Metabolites detected in human stomach tissue by untargeted LC-MS/MS

Human gastric tissue was collected at a hospital and snap-frozen for a study of whether ingested microplastics promote the malignant transformation of stomach epithelial cells. The tissue came in two kinds, coded L and T, which probably correspond to tumour and adjacent tissue, although the study does not define them. Metabolites were extracted with organic solvent and profiled by reversed-phase liquid chromatography and high-resolution mass spectrometry in positive and negative ion modes. Compounds were named by matching accurate mass and fragmentation spectra against public databases.

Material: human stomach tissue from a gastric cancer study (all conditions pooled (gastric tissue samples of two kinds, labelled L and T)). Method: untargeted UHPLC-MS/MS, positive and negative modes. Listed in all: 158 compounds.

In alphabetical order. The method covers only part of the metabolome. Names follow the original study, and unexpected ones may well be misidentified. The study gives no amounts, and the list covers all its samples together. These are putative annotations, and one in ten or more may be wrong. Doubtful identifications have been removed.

• 1-Methyladenosine
• 1-Methylhistamine
• 1-Methylhistidine
• 1-Methylnicotinamide
• 2-Aminoadipic acid
• 3-Hydroxybutyrylcarnitine
• 3-Hydroxyisovalerylcarnitine
• 5'-Methylthioadenosine
• Adenosine
• ADMA
• ADP
• Ala-Lys
• Ala-Phe
• Ala-Pro
• Alanine
• AMP
• Arg-Ala
• Arg-Asn
• Arg-Asp
• Arg-Glu
• Arg-Gly
• Arg-Pro
• Arg-Thr
• Arg-Val
• Arginine
• Argininosuccinic acid
• Asn-Lys
• Asn-Phe
• Asp-Arg
• Asp-Asp
• Aspartic acid
• ATP
• Betaine
• CAR 10:0
• CAR 12:0
• CAR 14:0
• CAR 16:0
• CAR 18:0
• CAR 18:1
• CAR 18:2
• CAR 2:0
• CAR 3:0
• CAR 5:0
• CAR 6:0
• CAR 8:0
• Carnitine
• CDP-choline
• Cer 18:0;O2/18:0
• Cer 18:1;O2/20:0
• Cholesterol
• Choline
• Creatine
• Creatinine
• Cytosine
• dAMP
• DG 16:0_16:0
• DG 16:0_18:1
• DG 18:1_18:1
• DG 18:1_18:2
• DG 18:2_18:2
• EPA
• FA 18:3
• FA 20:3
• gamma-Glu-Glu
• gamma-Glu-Phe
• gamma-Linolenic acid
• Glu-Ala
• Glu-Arg
• Glu-Gly
• Glu-Ser
• Glutamic acid
• Glutamine
• Glutarylcarnitine
• Glutathione
• Glycerophosphocholine
• Glycerophosphoethanolamine
• Guanine
• Guanosine
• His-Asp
• His-Glu
• His-Leu
• His-Val
• Histamine
• Histidine
• Hypoxanthine
• Ile-Ala
• Ile-Pro
• Ile-Thr
• Ile-Tyr
• Isobutyrylcarnitine
• Kynurenine
• Leu-Arg
• Leu-Glu
• Leu-Pro
• LPC 14:0
• LPC 16:0
• LPC 18:1
• LPC 18:2
• LPE 16:0
• LPE 18:1
• Lys-Ala
• Lys-Gln
• Lys-Pro
• Lys-Ser
• Lys-Val
• Lysine
• Methionine
• MG 16:0
• MG 18:0
• MG 18:2
• N1-Acetylspermidine
• N1-Methyl-2-pyridone-5-carboxamide
• N6-Acetyllysine
• NAD+
• Nicotinamide
• PC 16:0_16:0
• PC 16:0_18:2
• PC 16:0_22:6
• PE 16:0_22:6
• Phe-Ala
• Phe-Arg
• Phe-Gly
• Phe-Pro
• Phe-Ser
• Phe-Thr
• Phenylacetylglutamine
• Phenylalanine
• Phosphocholine
• PI 18:0_20:4
• Pro-Arg
• Pro-Asp
• Pro-Glu
• Pro-Pro
• Pro-Val
• PS 18:0_20:4
• PS 18:0_22:6
• Pyroglutamic acid
• S-Adenosylhomocysteine
• S-Adenosylmethionine
• Ser-Arg
• SM 18:1;O2/18:1
• SM 34:1;O2
• Sphingosine
• Taurine
• Thr-Arg
• Thr-Lys
• Threonine
• Tyr-Asn
• Tyr-His
• Tyrosine
• Uracil
• Val-Gln
• Val-Ile
• Val-Met
• Val-Phe
• Val-Pro
• Val-Val
• Valine

The list spans central cellular chemistry: amino acids, adenine nucleotides, NAD+ and the methyl-cycle pair S-adenosylmethionine and S-adenosylhomocysteine, along with acylcarnitines ranging from acetyl to long-chain species. Histamine and 1-methylhistamine fit the histamine-producing enterochromaffin-like cells of the stomach lining. The many dipeptides were named from mass and spectral matches alone, so the exact residue order of individual ones is uncertain.